Title: N-Acetylputrescine

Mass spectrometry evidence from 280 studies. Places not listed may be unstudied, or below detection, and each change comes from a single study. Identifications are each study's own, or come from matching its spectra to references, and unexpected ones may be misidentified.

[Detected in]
feces (Mus musculus) — 33 studies
feces (Homo sapiens) — 32 studies
blood plasma (Homo sapiens) — 20 studies
blood serum (Mus musculus) — 11 studies
blood serum (Homo sapiens) — 9 studies
urine (Homo sapiens) — 8 studies
cecal contents (Mus musculus) — 8 studies
saliva (Homo sapiens) — 5 studies
colon contents (Mus musculus) — 5 studies
cecal contents (Gallus gallus) — 4 studies
blood plasma (Mus musculus) — 4 studies
rumen fluid (Bos taurus) — 3 studies
cultured cells (Escherichia coli) — 3 studies
liver (Mus musculus) — 3 studies
intestinal contents (Mus musculus) — 3 studies
feces (Bos taurus) — 2 studies
rectal contents (Bos taurus) — 2 studies
U2OS cells (Homo sapiens) — 2 studies
breast milk (Homo sapiens) — 2 studies
cultured cells (Klebsiella pneumoniae) — 2 studies
gastrocnemius muscle (Mus musculus) — 2 studies
brain (Mus musculus) — 2 studies
grain (Oryza sativa) — 2 studies
rumen fluid (Ovis aries) — 2 studies
blood serum (Rattus norvegicus) — 2 studies
cecal content (Rattus norvegicus) — 2 studies
feces (Rattus norvegicus) — 2 studies
cultured cells (Salmonella enterica) — 2 studies
feces (Sus scrofa) — 2 studies
cultured cells (Aeromonas veronii) — 1 study
milk (Ailuropoda melanoleuca) — 1 study
leaf (Amaranthus caudatus) — 1 study
seed (Amaranthus caudatus) — 1 study
leaf (Amaranthus cruentus) — 1 study
seed (Amaranthus cruentus) — 1 study
leaf (Amaranthus hypochondriacus) — 1 study
seed (Amaranthus hypochondriacus) — 1 study
jejunal contents (Anas platyrhynchos) — 1 study
feces (Andrias davidianus) — 1 study
hemolymph (Apis mellifera) — 1 study
coelomic fluid (Azumapecten farreri) — 1 study
taproot (Beta vulgaris) — 1 study
midgut (Bombyx mori) — 1 study
whole larva (Bombyx mori) — 1 study
rumen fluid (Bos grunniens) — 1 study
jejunal contents (Bos taurus) — 1 study
young adult (Caenorhabditis elegans) — 1 study
leaf (Camellia lanceoleosa) — 1 study
root (Camellia lanceoleosa) — 1 study
stem (Camellia lanceoleosa) — 1 study
rectal contents (Capra hircus) — 1 study
rumen fluid (Capra hircus) — 1 study
Vero cells (Chlorocebus aethiops) — 1 study
root (Cucurbita pepo) — 1 study
hindgut (Cyprinus carpio) — 1 study
hindgut (Cyprinus carpio with Aeromonas hydrophila) — 1 study
xylem (Dalbergia odorifera) — 1 study
whole body (Drosophila melanogaster) — 1 study
bract (Ephedra monosperma) — 1 study
stem (Ephedra monosperma) — 1 study
feces (Felis catus) — 1 study
feces (Gallus gallus) — 1 study
subcutaneous adipose tissue (Gallus gallus domesticus) — 1 study
hemolymph (Glossina morsitans morsitans) — 1 study
cultured cells (Hannaella zeae) — 1 study
HEK293 cells (Homo sapiens) — 1 study
T47D cells (Homo sapiens) — 1 study
vagina (Homo sapiens) — 1 study
colostrum (Homo sapiens) — 1 study
dried blood spot (Homo sapiens) — 1 study
colon (Homo sapiens) — 1 study
monocytes (Homo sapiens) — 1 study
glioma cells (Homo sapiens) — 1 study
AGS cells (Homo sapiens) — 1 study
bronchial epithelial lining fluid (Homo sapiens) — 1 study
nasal lavage fluid (Homo sapiens) — 1 study
sputum (Homo sapiens) — 1 study
Ramos cells (Homo sapiens) — 1 study
B cells (Homo sapiens with Human gammaherpesvirus 4) — 1 study
PC-3M cells (Homo sapiens) — 1 study
skin (Homo sapiens) — 1 study
patient-derived xenograft tumor (Homo sapiens with Mus musculus) — 1 study
breast tumor (Homo sapiens) — 1 study
meconium (Homo sapiens) — 1 study
cerebrospinal fluid (Homo sapiens) — 1 study
cerebrospinal fluid (Homo sapiens with Trypanosoma brucei) — 1 study
U-87 MG cells (Homo sapiens) — 1 study
U-373MG cells (Homo sapiens) — 1 study
oropharynx (Homo sapiens) — 1 study
uterine fluid (Homo sapiens) — 1 study
SCC13 cells (Homo sapiens) — 1 study
semen (Homo sapiens) — 1 study
MCF-7 cells (Homo sapiens) — 1 study
MDA-MB-231 cells (Homo sapiens) — 1 study
glioblastoma xenograft (Homo sapiens with Mus musculus) — 1 study
H9 embryonic stem cells (Homo sapiens) — 1 study
ascending aorta (Homo sapiens) — 1 study
follicular fluid (Homo sapiens) — 1 study
pancreas (Homo sapiens) — 1 study
Panc 10.05 cells (Homo sapiens) — 1 study
ISE6 cells (Ixodes scapularis with Anaplasma phagocytophilum) — 1 study
ISE6 cells (Ixodes scapularis with Rickettsia buchneri) — 1 study
anterior insular cortex (Macaca fascicularis) — 1 study
parietal cortex (Macaca fascicularis) — 1 study
primary visual cortex (Macaca fascicularis) — 1 study
colon (Macaca fascicularis) — 1 study
feces (Mus musculus with Romboutsia ilealis) — 1 study
heart (Mus musculus) — 1 study
feces (Mus musculus with Rhizopus microsporus) — 1 study
RAW264.7 cells (Mus musculus) — 1 study
feces (Mus musculus with Limosilactobacillus fermentum) — 1 study
feces (Mus musculus with Saccharomyces boulardii) — 1 study
MC3T3-E1 cells (Mus musculus) — 1 study
lung (Mus musculus) — 1 study
colonic contents (Mus musculus) — 1 study
gut contents (Mus musculus) — 1 study
intestinal contents (Mus musculus with Escherichia coli) — 1 study
stomach (Mus musculus) — 1 study
lens (Mus musculus) — 1 study
epididymal white adipose tissue (Mus musculus) — 1 study
skeletal muscle (Mus musculus) — 1 study
visceral white adipose tissue (Mus musculus) — 1 study
prostate (Mus musculus) — 1 study
placenta (Mus musculus) — 1 study
fetal serum (Mus musculus) — 1 study
cerebral cortex (Mus musculus) — 1 study
quadriceps muscle (Mus musculus) — 1 study
peritoneal macrophages (Mus musculus) — 1 study
kidney (Mus musculus) — 1 study
leaf (Nicotiana tabacum) — 1 study
root (Nicotiana tabacum) — 1 study
flower (Oldenlandia corymbosa) — 1 study
fruit (Oldenlandia corymbosa) — 1 study
leaf (Oldenlandia corymbosa) — 1 study
root (Oldenlandia corymbosa) — 1 study
stem (Oldenlandia corymbosa) — 1 study
flower (Oldenlandia diffusa) — 1 study
fruit (Oldenlandia diffusa) — 1 study
leaf (Oldenlandia diffusa) — 1 study
root (Oldenlandia diffusa) — 1 study
stem (Oldenlandia diffusa) — 1 study
rumen contents (Ovis aries) — 1 study
longissimus dorsi muscle (Ovis aries) — 1 study
feces (Panthera tigris altaica) — 1 study
rhizome (Paris polyphylla) — 1 study
cultured cells (Proteus mirabilis) — 1 study
colon (Rattus norvegicus) — 1 study
urine (Rattus norvegicus) — 1 study
blood plasma (Rattus norvegicus) — 1 study
INS-1 cells (Rattus norvegicus) — 1 study
CTX TNA2 cells (Rattus norvegicus) — 1 study
NRK-49F cells (Rattus norvegicus) — 1 study
cultured cells (Saccharomyces cerevisiae) — 1 study
midgut (Sesamia inferens) — 1 study
cultured cells (Streptomyces virginiae) — 1 study
blood serum (Sus scrofa) — 1 study
blood plasma (Sus scrofa) — 1 study
cecal content (Sus scrofa) — 1 study
endometrium (Sus scrofa) — 1 study
colon contents (Sus scrofa) — 1 study
heart (Sus scrofa) — 1 study
immature Sertoli cells (Sus scrofa) — 1 study
feces (Trachemys scripta elegans) — 1 study
bloodstream form (Trypanosoma brucei) — 1 study
flower (Vitex negundo) — 1 study
stem (Vitex negundo) — 1 study
leaf (Vitex negundo) — 1 study
leaf (Vitis vinifera) — 1 study
forest soil (microbial community) — 1 study
facial skin (microbial community with Mus musculus) — 1 study
supragingival dental plaque (microbial community with Homo sapiens) — 1 study
stinky tofu brine (microbial community with Glycine max) — 1 study
cecal microbiota culture (microbial community with Mus musculus) — 1 study

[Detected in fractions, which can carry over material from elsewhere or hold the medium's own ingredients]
cultured cells, culture medium (Akkermansia muciniphila) — 1 study
third-stage larva, culture medium (Anisakis pegreffii) — 1 study
cell suspension culture, soluble fraction (Arabidopsis thaliana) — 1 study
duodenum, mucus (Camelus bactrianus) — 1 study
jejunum, mucus (Camelus bactrianus) — 1 study
ileum, mucus (Camelus bactrianus) — 1 study
flower, culture medium (Dendrobium officinale) — 1 study
cultured cells, cell extract (Escherichia coli) — 1 study
cultured cells, culture medium (Escherichia coli) — 1 study
culture medium (Escherichia coli) — 1 study
cultured cells, culture medium (Klebsiella aerogenes) — 1 study
cultured cells, culture medium (Morganella morganii) — 1 study
root, root exudates (Musa acuminata) — 1 study
cultured cells, culture medium (Proteus mirabilis) — 1 study
cultured cells, culture medium (Providencia stuartii) — 1 study
cultured cells, culture medium (microbial community) — 1 study
gut microbiome culture, culture medium (microbial community) — 1 study

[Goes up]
blood serum of male C57BL/6 mice | ochratoxin A vs vehicle | 14× (n=6)
brain tissue (cortex, hippocampus and thalamus) of male C57BL/6J mice | stroke ipsilateral vs sham, 1 day | 3× (n=6)
brain tissue (cortex, hippocampus and thalamus) of male C57BL/6J mice | stroke ipsilateral vs sham, 2 weeks | 2.2× (n=6)
brain tissue (cortex, hippocampus and thalamus) of male C57BL/6J mice | stroke ipsilateral vs sham, 4 weeks | 1.5× (n=6)
human Calu-3 lung adenocarcinoma cells | SARS-CoV-2 (24 h) vs mock | 4.1× (n=4)
Escherichia coli K-12 cells grown in shake flasks | acetate vs glucose as carbon source | 1.7× (n=3)
Escherichia coli K-12 cells grown in shake flasks | pyruvate vs glucose as carbon source | 5.5× (n=3)
Escherichia coli K-12 cells grown in shake flasks | stationary phase (1 d) vs exponential phase, on glucose | 7.9× (n=3)
Escherichia coli K-12 cells grown in shake flasks | stationary phase (3 d) vs exponential phase, on glucose | 17× (n=3)
DMEM/F12 culture medium | E. coli-conditioned vs fresh DMEM/F12 medium | 6.5× (n=5)
feces of mice | non-absorbable antibiotics vs saline, both after total lung irradiation | 3.2× (n=6)
colonic feces of BALB/c recipient mice 14 days after allogeneic transplantation | acute GVHD (bone marrow plus T cells) vs bone marrow only transplant | 4.6× (n=6)
feces of mice | fecal microbiota transplantation vs none after antibiotics, both PRV-infected (2 dpi) | 9.4× (n=4)
faeces of 8-week-old male C57BL/6 mice | antibiotic cocktail (3 days) vs untreated | 12× (n=38)
left kidneys of male C57BL/6J mice | unilateral ureteral obstruction (14 days) vs sham, Insig1 flox/flox controls | 10× (n=5)
left kidneys of male C57BL/6J mice | unilateral ureteral obstruction (14 days) vs sham, proximal tubule Insig1 knockout | 8.4× (n=5)
leaves of field-grown Vitis vinifera 'Malvasia Fina' vines | esca chlorotic leaves vs healthy vines | 3.1× (n=6)
leaves of field-grown Vitis vinifera 'Malvasia Fina' vines | esca scorched leaves vs healthy vines | 2.3× (n=6)
lenses of wild-type C57BL/6J mice | postnatal day 3 vs embryonic day 18 | 2× (n=4)
lung of female ApoE-/- mice | cigarette smoke vs filtered air, 3 months | 2.1× (n=9)
lung of female ApoE-/- mice | cigarette smoke vs filtered air, 6 months | 2.7× (n=9)
human PC-3M prostate cancer cells | KMT9α siRNA knockdown vs control siRNA (72 h) | 23× (n=6)
cultured Leishmania mexicana M379 promastigotes | amphotericin B-resistant line B vs parental wild type | 3.9× (n=4)
cultured Leishmania mexicana M379 promastigotes | amphotericin B-resistant line C vs parental wild type | 1.8× (n=4)
quadriceps muscle of adult male C57BL/6NTac mice | clenbuterol (5 days) vs regular water, both overnight fasted | 5.8× (n=7)
quadriceps muscle of adult male C57BL/6NTac mice | clenbuterol (5 days) vs regular water, both 60 min after i.p. glucose | 6.6× (n=7)
mature grains of Amaranthus caudatus | cultivar Emerald Tassels vs Coral Fountain | 1.5× (n=3)
skin biopsies from the lower leg of older human adults | chronic venous ulcer edge vs unwounded skin | 2.8× (n=9)
Changsha stinky tofu fermentation brine | 15 days vs 0 days of fermentation | 3.8× (n=6)
Changsha stinky tofu fermentation brine | 30 days vs 0 days of fermentation | 7.4× (n=6)
Changsha stinky tofu fermentation brine | 45 days vs 0 days of fermentation | 5× (n=6)
Changsha stinky tofu fermentation brine | 60 days vs 0 days of fermentation | 2.1× (n=6)
bodies (thorax and abdomen) of adult male Drosophila melanogaster (w1118CS) | high sugar diet (7 days) vs control diet, both fasted | 1.9× (n=5)

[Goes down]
blood serum of male C57BL/6 mice | A. muciniphila and L. johnsonii extracellular vesicles vs none, both with ochratoxin A | 20× (n=6)
cultured bloodstream-form Trypanosoma brucei strain 427 cells | 500 µM eflornithine (24 h) vs untreated | 6.9× (n=3)
mid-brain segment including basal ganglia of C57BL/6 mice | postnatal day 56 vs postnatal day 21, vehicle-treated | 2.6× (n=6)
human Calu-3 lung adenocarcinoma cells | 10 µM niclosamide vs DMSO vehicle, both SARS-CoV-2-infected (24 h) | 1.7× (n=4)
Escherichia coli K-12 cells grown in shake flasks | glucosamine vs glucose as carbon source | 1.9× (n=3)
immortalized mouse embryonic fibroblasts (Pkm2 floxed, Cre-ER) | Pkm2 knockout (4-hydroxytamoxifen-induced Cre-ER) vs wild type | 1.8× (n=4)
feces of adult C57BL/6J mice | DSS-induced colitis vs untreated control | 5.9× (n=8)
feces of female C57BL/6J mice | antibiotic treatment vs untreated | 2.8× (n=8)
porcine immature Sertoli cells | chloroquine (20 µM, 36 h) vs untreated | 2.7× (n=4)
leaves of 2-month-old greenhouse-grown Amaranthus cruentus plants | cultivar Hopi Red Dye vs Golden Giant | 2.8× (n=3)
liver of C57BL/6 mice | postnatal day 56 vs postnatal day 21, vehicle-treated | 1.7× (n=6)
lung of female ApoE-/- mice | smoking cessation after 3 months vs continued cigarette smoke, 6 months | 2.3× (n=9)
lung of female ApoE-/- mice | switch to CHTP 1.2 after 3 months vs continued cigarette smoke, 6 months | 1.6× (n=9)
human MCF-7 breast cancer cells | methylation-defective PKM2 (3RK) vs wild-type PKM2, both re-expressed in PKM2 knockout cells | 1.7× (n=4)
xenografts in Swiss nude mice of an IACS-010759-responsive patient-derived ER+ breast cancer bone metastasis model | IACS-010759 vs untreated, IACS-responsive PDX | 3.5× (n=5)
human Ramos Burkitt lymphoma cells | oligomycin (1 µM overnight) vs untreated, wild type | 1.8× (n=4)
human Ramos Burkitt lymphoma cells | oligomycin (1 µM overnight) vs untreated, BCR knockout | 2.1× (n=4)
roots of Nicotiana tabacum plants grown in rhizoboxes | chemical plus bio-organic fertilizer vs chemical fertilizer alone | 8.4× (n=3)
roots of Nicotiana tabacum plants grown in rhizoboxes | chemical plus organic fertilizer vs chemical fertilizer alone | 6.6× (n=3)
rumen fluid of Zhongdian yaks | intensive feeding on total mixed ration vs pasture grazing (60 days) | 6.5× (n=7)

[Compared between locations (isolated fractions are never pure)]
brain tissue (cortex, hippocampus and thalamus) of male C57BL/6J mice | ipsilateral vs contralateral hemisphere, 1 day after stroke | 2.7× higher (n=7)
brain tissue (cortex, hippocampus and thalamus) of male C57BL/6J mice | ipsilateral vs contralateral hemisphere, 2 weeks after stroke | 2× higher (n=6)
brain tissue (cortex, hippocampus and thalamus) of male C57BL/6J mice | ipsilateral vs contralateral hemisphere, 4 weeks after stroke | 1.6× higher (n=7)
Oldenlandia corymbosa | flower vs leaf | 1.8× higher (n=6)
Oldenlandia diffusa | flower vs leaf | 1.6× higher (n=6)
Vitex negundo | flower vs stem | 7.1× higher (n=3)
Oldenlandia corymbosa | fruit vs flower | 4.5× lower (n=6)
Oldenlandia diffusa | fruit vs flower | 4.1× lower (n=6)
Oldenlandia corymbosa | leaf vs root | 1.7× higher (n=6)
Oldenlandia diffusa | leaf vs root | 1.7× higher (n=6)
Oldenlandia corymbosa | stem vs root | 1.6× lower (n=6)
Vitex negundo | stem vs leaf | 2.4× lower (n=3)
Ephedra monosperma | stem vs bract, first developmental stage | 1.7× lower (n=3)
Ephedra monosperma | stem vs bract, fourth developmental stage | 1.7× lower (n=3)
Camellia lanceoleosa | stem vs leaf | 1.6× higher (n=3)